== Fecal metabolites of mice fed chow, a purified control diet or a ketogenic diet ==

Mice were fed standard chow, a purified control diet or a purified ketogenic diet, and feces were collected 8 hours after an oral dose of the PI3K inhibitor alpelisib. Purified diets are built from refined ingredients and lack most of the plant phytochemicals in chow; the ketogenic diet is also very high in fat and nearly free of carbohydrate.

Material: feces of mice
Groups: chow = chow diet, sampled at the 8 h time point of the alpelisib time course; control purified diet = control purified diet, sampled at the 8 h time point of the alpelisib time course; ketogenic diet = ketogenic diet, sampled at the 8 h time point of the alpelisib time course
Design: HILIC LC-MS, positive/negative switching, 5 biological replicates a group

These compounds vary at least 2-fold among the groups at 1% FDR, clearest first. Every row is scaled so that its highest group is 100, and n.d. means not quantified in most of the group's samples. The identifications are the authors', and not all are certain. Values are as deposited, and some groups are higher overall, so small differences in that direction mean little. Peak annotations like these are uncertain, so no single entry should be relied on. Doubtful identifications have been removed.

Equol — chow = 100, control purified diet = <1, ketogenic diet = <1
Equol sulfate — chow = 100, control purified diet = <1, ketogenic diet = 2
Hydrocinnamic acid — chow = 100, control purified diet = <1, ketogenic diet = 3
Stachydrine — chow = 100, control purified diet = 2, ketogenic diet = 3
Citric acid or Isocitric acid — chow = 100, control purified diet = 3, ketogenic diet = 2
Guanine — chow = 100, control purified diet = 3, ketogenic diet = 1
Leu-Arg — chow = 100, control purified diet = 3, ketogenic diet = 11
CAR 2:0 — chow = 100, control purified diet = 6, ketogenic diet = 3
Histidine — chow = 100, control purified diet = 5, ketogenic diet = 6
UDP-N-acetylglucosamine — chow = 100, control purified diet = 2, ketogenic diet = 34
Arg-Ala — chow = 100, control purified diet = 7, ketogenic diet = 26
CAR 4:0 — chow = 100, control purified diet = 5, ketogenic diet = 9
Pipecolic acid (tentative) — chow = 100, control purified diet = 7, ketogenic diet = 13
FA 18:3 — chow = 100, control purified diet = 7, ketogenic diet = 14
Malic acid — chow = 100, control purified diet = 39, ketogenic diet = 5
UDP-glucose — chow = 100, control purified diet = 8, ketogenic diet = 15
Kynurenic acid — chow = 100, control purified diet = 11, ketogenic diet = 13
Glucose — chow = 58, control purified diet = 100, ketogenic diet = 12
PE 36:4 — chow = 100, control purified diet = 11, ketogenic diet = 5
Raffinose — chow = 92, control purified diet = 100, ketogenic diet = 8
5-Hydroxylysine — chow = 100, control purified diet = 23, ketogenic diet = 14
Fructose — chow = 100, control purified diet = 29, ketogenic diet = 6
Phenylalanine — chow = 100, control purified diet = 12, ketogenic diet = 26
5-Aminopentanoic acid — chow = 100, control purified diet = 7, ketogenic diet = 10
4-Guanidinobutanoic acid — chow = 100, control purified diet = 16, ketogenic diet = 9
N-Acetylmethionine — chow = 100, control purified diet = 58, ketogenic diet = 15
Deoxycarnitine — chow = 100, control purified diet = 9, ketogenic diet = 24
UDP-glucuronic acid — chow = 100, control purified diet = 11, ketogenic diet = 21
3-Phosphoglyceric acid — chow = 100, control purified diet = 17, ketogenic diet = 8
Glu-Ser — chow = 100, control purified diet = 35, ketogenic diet = 19
LPE 20:4 — chow = 11, control purified diet = 100, ketogenic diet = 87
5-Hydroxyindoleacetic acid — chow = 100, control purified diet = 5, ketogenic diet = 18
Indolelactic acid — chow = 100, control purified diet = 11, ketogenic diet = 7
Methylsuccinic acid — chow = 100, control purified diet = 14, ketogenic diet = 19
FA 20:5 — chow = 100, control purified diet = 16, ketogenic diet = 20
Glutaric acid — chow = 100, control purified diet = 14, ketogenic diet = 24
Aconitic acid — chow = 100, control purified diet = 21, ketogenic diet = 19
Myristic acid — chow = 20, control purified diet = 14, ketogenic diet = 100
Aspartic acid — chow = 32, control purified diet = 100, ketogenic diet = 16
Threonic acid — chow = 100, control purified diet = 58, ketogenic diet = 24
Tyrosine — chow = 100, control purified diet = 19, ketogenic diet = 24
Sphingosine — chow = 18, control purified diet = 100, ketogenic diet = 21
Xanthine — chow = 12, control purified diet = 100, ketogenic diet = 14
Succinic acid — chow = 100, control purified diet = 13, ketogenic diet = 13
Creatinine — chow = 100, control purified diet = 29, ketogenic diet = 14
Pantothenic acid — chow = 100, control purified diet = 18, ketogenic diet = 43
Hexose phosphate — chow = 100, control purified diet = 31, ketogenic diet = 17
Bilirubin — chow = 100, control purified diet = 43, ketogenic diet = 18
Xanthosine — chow = 23, control purified diet = 100, ketogenic diet = 42
Phenol sulfate — chow = 100, control purified diet = 16, ketogenic diet = 33
Sphinganine — chow = 53, control purified diet = 100, ketogenic diet = 20
Anserine — chow = 28, control purified diet = 30, ketogenic diet = 100
Taurocholic acid — chow = 100, control purified diet = 23, ketogenic diet = 45
CAR 16:0 — chow = 20, control purified diet = 24, ketogenic diet = 100
FA 20:4 — chow = 26, control purified diet = 100, ketogenic diet = 80
Sulfate — chow = 66, control purified diet = 25, ketogenic diet = 100
Palmitic acid — chow = 52, control purified diet = 36, ketogenic diet = 100
N-Acetylasparagine — chow = 98, control purified diet = 100, ketogenic diet = 31
FA 20:1 — chow = 90, control purified diet = 33, ketogenic diet = 100
FA 20:3 — chow = 33, control purified diet = 100, ketogenic diet = 31
Stearic acid — chow = 43, control purified diet = 49, ketogenic diet = 100

Equol and equol sulfate, bacterial products of soy isoflavones, peak in chow feces and are nearly undetectable with either purified diet. Glucose and raffinose are high with chow and the control purified diet but low with the ketogenic diet, while myristic, palmitic and stearic acid are highest on the fat-rich ketogenic diet.